Metabolites identified in human maternal plasma at 30–36 weeks of pregnancy by HILIC LC-MS in negative ion mode

Fasting plasma was drawn in the third trimester from healthy pregnant women and from women with intrahepatic cholestasis of pregnancy, a liver disorder of late pregnancy in which bile acids build up in the mother's blood. Small molecules were extracted with cold methanol and acetonitrile, separated on a hydrophilic interaction column, and detected by high-resolution mass spectrometry in negative ion mode. Identifications were confirmed against spectra of authentic standards, and the list covers both groups together.

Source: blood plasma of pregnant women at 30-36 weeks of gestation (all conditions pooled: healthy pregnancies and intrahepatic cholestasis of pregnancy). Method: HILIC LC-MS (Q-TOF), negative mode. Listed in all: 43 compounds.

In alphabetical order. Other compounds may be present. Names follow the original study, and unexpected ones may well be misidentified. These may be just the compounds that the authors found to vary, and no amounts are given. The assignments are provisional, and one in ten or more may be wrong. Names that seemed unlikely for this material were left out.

  2-Methyl-3-hydroxybutyric acid
  3-Hydroxydecanoic acid
  3-Methoxy-4-hydroxyphenylglycol sulfate
  5'-Methylthioadenosine
  7-Methylxanthine
  alpha-Tocopherol
  Aspartic acid
  Bilirubin
  Biliverdin
  Cholesterol sulfate
  Estriol 16-glucuronide
  Estrone glucuronide
  Estrone sulfate
  Galactonic acid
  Galacturonic acid
  Glucose
  Glutamine
  Glycocholic acid
  Glycolithocholic acid
  Guanosine
  Histidine
  Hydroxyphenyllactic acid
  Indoxyl sulfate
  Inosine
  Ketoleucine
  Lignoceric acid
  Lithocholic acid
  N-Acetylaspartic acid
  N-Formylanthranilic acid
  N-Formylmethionine
  Palmitoleic acid
  Pipecolic acid
  Pregnenolone sulfate
  Proline
  Succinic acid
  Taurine
  Taurochenodeoxycholic acid
  Threonic acid
  Threonine
  Tricosanoic acid
  Uric acid
  Valeric acid
  Xanthine

Conjugated steroids typical of pregnancy, including estriol 16-glucuronide, estrone sulfate, estrone glucuronide and pregnenolone sulfate, appear alongside glycine- and taurine-conjugated bile acids. The heme breakdown products bilirubin and biliverdin are also present. Some compounds, such as 7-methylxanthine from caffeine and indoxyl sulfate from gut bacteria, reflect diet and the microbiome rather than maternal metabolism alone.